## 3-Hydroxystearic acid

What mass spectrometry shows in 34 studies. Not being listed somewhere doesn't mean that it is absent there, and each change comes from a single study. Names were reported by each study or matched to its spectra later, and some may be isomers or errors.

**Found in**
blood plasma (Homo sapiens) | 10 studies
blood serum (Mus musculus) | 6 studies
blood serum (Homo sapiens) | 2 studies
feces (Homo sapiens) | 2 studies
brain (Mus musculus) | 2 studies
feces (Felis catus) | 1 study
HEK293 cells (Homo sapiens) | 1 study
bronchial epithelial lining fluid (Homo sapiens) | 1 study
nasal lavage fluid (Homo sapiens) | 1 study
sputum (Homo sapiens) | 1 study
PC-3M cells (Homo sapiens) | 1 study
MCF-7 cells (Homo sapiens) | 1 study
MDA-MB-231 cells (Homo sapiens) | 1 study
lung (Mus musculus) | 1 study
blood plasma (Mus musculus) | 1 study
placenta (Mus musculus) | 1 study
fetal serum (Mus musculus) | 1 study
cecal contents (Mus musculus) | 1 study
embryonic fibroblasts (Mus musculus) | 1 study
heart (Mus musculus) | 1 study
quadriceps muscle (Mus musculus) | 1 study
liver (Mus musculus) | 1 study
cecal content (Rattus norvegicus) | 1 study
cultured cells (Streptococcus pneumoniae) | 1 study
heart (Sus scrofa) | 1 study
supragingival dental plaque (microbial community with Homo sapiens) | 1 study

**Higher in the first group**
calorie restriction (fasted overnight) vs ad libitum feeding (not fasted) [blood serum of 87-week-old female C57BL/6J mice]: 1.9-fold (n=8)
4 h time-restricted feeding (fasted overnight) vs ad libitum feeding (not fasted) [blood serum of 87-week-old female C57BL/6J mice]: 1.9-fold (n=7)
8 h time-restricted feeding (fasted overnight) vs ad libitum feeding (not fasted) [blood serum of 87-week-old female C57BL/6J mice]: 1.6-fold (n=7)
KMT9α siRNA knockdown vs control siRNA (72 h) [human PC-3M prostate cancer cells]: 2.1-fold (n=6)

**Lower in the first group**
high-fat diet vs standard diet, wild type [blood serum of adult male C57BL/6J mice]: 2.4-fold (n=4)
high-fat diet vs control diet, both wild type [blood serum of 24-week-old FVB mice]: 4.9-fold (n=6)
high-fat diet vs control diet, both Hi-MYC [blood serum of 24-week-old FVB mice]: 3.4-fold (n=6)
calorie restriction in two meals vs in one meal, both fasted overnight [blood serum of 87-week-old female C57BL/6J mice]: 2.1-fold (n=8)
manganese stress vs untreated [Streptococcus pneumoniae D39 cells grown in chemically defined medium]: 2.4-fold (n=6)